Indole-3-acetonitrile

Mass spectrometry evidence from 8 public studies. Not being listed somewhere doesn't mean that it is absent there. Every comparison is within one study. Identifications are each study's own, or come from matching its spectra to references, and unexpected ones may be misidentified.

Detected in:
seed (Arabidopsis thaliana): 1 study
root (Arabidopsis thaliana): 1 study
shoot (Arabidopsis thaliana): 1 study
shoot (Brassica napus): 1 study
root (Brassica rapa): 1 study
feces (Mus musculus): 1 study
leaf (Zea mays): 1 study

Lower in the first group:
leaves of 4-week-old Arabidopsis thaliana plants (Wassilewskija background); MeJA (1 h) vs before treatment, in opr3: 1.9× (n=10)